**3-(3-Amino-3-carboxypropyl)uridine**

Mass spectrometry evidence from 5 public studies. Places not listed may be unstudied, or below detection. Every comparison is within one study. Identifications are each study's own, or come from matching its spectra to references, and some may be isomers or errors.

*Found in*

blood plasma (Homo sapiens); 2 studies
colon (Homo sapiens); 1 study
Ramos cells (Homo sapiens); 1 study
feces (Homo sapiens); 1 study

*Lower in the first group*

second vs first sampling time point (about 3 weeks later) [flash-frozen stool of human infants admitted to neonatal intensive care]: 2.1-fold (n=16)
BCR knockout vs wild type, both with oligomycin (1 µM overnight) [human Ramos Burkitt lymphoma cells]: 1.5-fold (n=4)